**Urocanic acid**

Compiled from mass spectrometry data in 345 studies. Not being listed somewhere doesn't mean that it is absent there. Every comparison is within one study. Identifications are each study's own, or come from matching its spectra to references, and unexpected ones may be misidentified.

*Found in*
- feces (Mus musculus): 50 studies
- feces (Homo sapiens): 35 studies
- blood serum (Mus musculus): 31 studies
- blood plasma (Homo sapiens): 24 studies
- blood serum (Homo sapiens): 21 studies
- liver (Mus musculus): 13 studies
- cecal contents (Mus musculus): 11 studies
- blood plasma (Mus musculus): 10 studies
- colon contents (Mus musculus): 10 studies
- urine (Homo sapiens): 8 studies
- cecal contents (Gallus gallus): 6 studies
- feces (Rattus norvegicus): 6 studies
- blood serum (Rattus norvegicus): 6 studies
- rumen fluid (Bos taurus): 5 studies
- saliva (Homo sapiens): 4 studies
- blood serum (Bos taurus): 3 studies
- intestinal contents (Mus musculus): 3 studies
- blood plasma (Rattus norvegicus): 3 studies
- cecal contents (Rattus norvegicus): 3 studies
- feces (Sus scrofa): 3 studies
- rumen fluid (Bos grunniens): 2 studies
- feces (Bos taurus): 2 studies
- rectal contents (Bos taurus): 2 studies
- rumen fluid (Capra hircus): 2 studies
- liver (Eleutheronema tetradactylum): 2 studies
- sputum (Homo sapiens): 2 studies
- breast milk (Homo sapiens): 2 studies
- intestinal contents (Larimichthys crocea): 2 studies
- colon (Mus musculus): 2 studies
- gastrocnemius muscle (Mus musculus): 2 studies
- rumen fluid (Ovis aries): 2 studies
- longissimus dorsi muscle (Ovis aries): 2 studies
- liver (Rattus norvegicus): 2 studies
- cultured cells (Staphylococcus aureus): 2 studies
- blood serum (Sus scrofa): 2 studies
- skin (Ahaetulla prasina): 1 study
- jejunal contents (Anas platyrhynchos): 1 study
- feces (Andrias davidianus): 1 study
- midgut (Bombyx mori): 1 study
- Malpighian tubules (Bombyx mori): 1 study
- lung (Bos grunniens): 1 study
- milk (Bos grunniens): 1 study
- blood plasma (Bos taurus): 1 study
- milk (Bos taurus): 1 study
- milk (Bubalus bubalis): 1 study
- milk (Camelus bactrianus): 1 study
- skeletal muscle (Capra hircus): 1 study
- rectal contents (Capra hircus): 1 study
- milk (Capra hircus): 1 study
- feces (Capra hircus): 1 study
- feces (Cervus elaphus): 1 study
- oocytes (Crassostrea gigas): 1 study
- hindgut (Cyprinus carpio): 1 study
- hindgut (Cyprinus carpio with Aeromonas hydrophila): 1 study
- intestinal contents (Cyprinus carpio): 1 study
- carcass (Drosophila melanogaster): 1 study
- gut (Drosophila melanogaster): 1 study
- head (Drosophila melanogaster): 1 study
- intestine (Eleutheronema tetradactylum): 1 study
- epidermis (Epinephelus fuscoguttatus x Epinephelus lanceolatus): 1 study
- milk (Equus asinus): 1 study
- milk (Equus caballus): 1 study
- feces (Felis catus): 1 study
- ileal contents (Gallus gallus): 1 study
- blood serum (Gallus gallus): 1 study
- feces (Gallus gallus): 1 study
- liver (Gallus gallus): 1 study
- tempeh (Glycine max with Rhizopus sp.): 1 study
- nasal cavity (Homo sapiens): 1 study
- bronchoalveolar lavage fluid (Homo sapiens with Mycoplasma pneumoniae): 1 study
- vaginal secretion (Homo sapiens): 1 study
- vagina (Homo sapiens): 1 study
- colostrum (Homo sapiens): 1 study
- dried blood spot (Homo sapiens): 1 study
- diabetic foot ulcer (Homo sapiens with Staphylococcus aureus): 1 study
- colon (Homo sapiens): 1 study
- monocytes (Homo sapiens): 1 study
- synovial fluid (Homo sapiens): 1 study
- thrombus (Homo sapiens): 1 study
- nasal mucosa (Homo sapiens): 1 study
- tear fluid (Homo sapiens): 1 study
- nasal lavage fluid (Homo sapiens): 1 study
- skin (Homo sapiens): 1 study
- patient-derived xenograft tumor (Homo sapiens with Mus musculus): 1 study
- breast tumor (Homo sapiens): 1 study
- meconium (Homo sapiens): 1 study
- uterine fluid (Homo sapiens): 1 study
- milk (Homo sapiens): 1 study
- glioblastoma xenograft (Homo sapiens with Mus musculus): 1 study
- nasal mucus (Homo sapiens): 1 study
- colon (Macaca fascicularis): 1 study
- intestinal contents (Micropterus salmoides): 1 study
- duodenal contents (Mus musculus): 1 study
- jejunal contents (Mus musculus): 1 study
- ileal contents (Mus musculus): 1 study
- feces (Mus musculus with Romboutsia ilealis): 1 study
- feces (Mus musculus with Chlamydia muridarum): 1 study
- femur (Mus musculus): 1 study
- feces (Mus musculus with Rhizopus microsporus): 1 study
- feces (Mus musculus with Limosilactobacillus fermentum): 1 study
- feces (Mus musculus with Saccharomyces boulardii): 1 study
- colorectal tumor (Mus musculus): 1 study
- gut contents (Mus musculus): 1 study
- intestinal contents (Mus musculus with Escherichia coli): 1 study
- stomach (Mus musculus): 1 study
- small intestinal content (Mus musculus): 1 study
- lens (Mus musculus): 1 study
- epididymal white adipose tissue (Mus musculus): 1 study
- skeletal muscle (Mus musculus): 1 study
- visceral white adipose tissue (Mus musculus): 1 study
- prostate (Mus musculus): 1 study
- placenta (Mus musculus): 1 study
- fetal serum (Mus musculus): 1 study
- quadriceps muscle (Mus musculus): 1 study
- peritoneal macrophages (Mus musculus): 1 study
- striatum (Mus musculus): 1 study
- brain (Mus musculus): 1 study
- blood serum (Oreochromis niloticus): 1 study
- blood plasma (Oryctolagus cuniculus): 1 study
- longissimus dorsi muscle (Oryctolagus cuniculus): 1 study
- colonic contents (Ovis aries): 1 study
- rumen contents (Ovis aries): 1 study
- milk (Ovis aries): 1 study
- feces (Panthera tigris altaica): 1 study
- cultured cells (Pseudomonas aeruginosa): 1 study
- cultured cells (Pseudomonas umsongensis): 1 study
- colon (Rattus norvegicus): 1 study
- esophagus (Rattus norvegicus): 1 study
- kidney (Rattus norvegicus): 1 study
- intestinal contents (Rattus norvegicus): 1 study
- feces (Rhinolophus ferrumequinum): 1 study
- intestine (Seriola dumerili): 1 study
- intestinal contents (Siniperca chuatsi): 1 study
- blood plasma (Sus scrofa): 1 study
- biceps femoris muscle (Sus scrofa): 1 study
- cecal content (Sus scrofa): 1 study
- colon contents (Sus scrofa): 1 study
- milk (Sus scrofa): 1 study
- jejunal contents (Sus scrofa): 1 study
- feces (Taeniopygia guttata): 1 study
- feces (Trachemys scripta elegans): 1 study
- compost (microbial community): 1 study
- facial skin (microbial community with Mus musculus): 1 study
- supragingival dental plaque (microbial community with Homo sapiens): 1 study

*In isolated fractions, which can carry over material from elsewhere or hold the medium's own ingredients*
- cultured cells, extracellular vesicles (Bacillus subtilis): 1 study
- urine, extracellular vesicles (Homo sapiens): 1 study
- HCE-T cells, culture medium (Homo sapiens): 1 study
- cultured cells, culture medium (Lacticaseibacillus rhamnosus): 1 study
- cultured cells, culture medium (Providencia stuartii): 1 study
- cultured cells, culture medium (Pseudarthrobacter oxydans): 1 study
- synthetic bacterial community culture, culture medium (microbial community): 1 study
- biological soil crust, soil water (microbial community): 1 study
- anaerobic digester, supernatant (microbial community): 1 study

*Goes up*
- adenine-induced chronic kidney disease (0.2% adenine diet, 6 weeks) vs normal diet, in blood plasma of adult female C57BL/6 mice: 2.9× (n=6)
- pvdA deletion vs wild type, both grown with 2.0 mg/L cadmium, in cells of Pseudomonas umsongensis strain CR14: 2.2× (n=6)
- co-culture with Prevotella bivia vs Gardnerella vaginalis alone, in culture supernatants of vaginal bacteria: 13× (n=3)
- Hi-MYC vs wild type, both on control diet, in dorsolateral prostate lobes of 24-week-old FVB mice: 3× (n=6)
- sonication 45 min at 20 °C vs no sonication, in tempe made from Glycine max soybeans fermented with a Rhizopus starter: 1.7× (n=3)

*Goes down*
- podophyllotoxin (20 mg/kg/day) vs control, in serum of Sprague-Dawley rats: 7× (n=7)
- chronic restraint stress vs no stress, in caecal contents of male rats: 2× (n=6)
- left-sided tubular adenocarcinoma vs matched normal colon, in left colon tissue from colorectal cancer patients: 1.7× (n=10)
- uric acid (6400 µmol/L, 48 h) vs MRS medium alone, in conditioned MRS medium of Lacticaseibacillus rhamnosus M2b cultures: 1.5× (n=6)
- cefoperazone in drinking water vs clean water, in feces of mice: 17× (n=5)
- yeast colonization vs germ-free, at 9 weeks, in feces of gnotobiotic C57BL/6J mice: 2.2× (n=4)
- antibiotic treatment vs untreated, in feces of female C57BL/6J mice: 1.6× (n=8)
- podophyllotoxin (20 mg/kg/day) vs control, in kidney of Sprague-Dawley rats: 4.2× (n=7)
- acute wound edge day 1 vs unwounded skin, in skin biopsies from the lower leg of older human adults: 1.9× (n=13)
- acute wound edge day 7 vs unwounded skin, in skin biopsies from the lower leg of older human adults: 2.1× (n=13)
- chronic venous ulcer edge vs unwounded skin, in skin biopsies from the lower leg of older human adults: 20× (n=9)

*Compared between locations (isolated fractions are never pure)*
- colonic vs duodenal contents, control mice, in Mus musculus: 5× higher (n=6)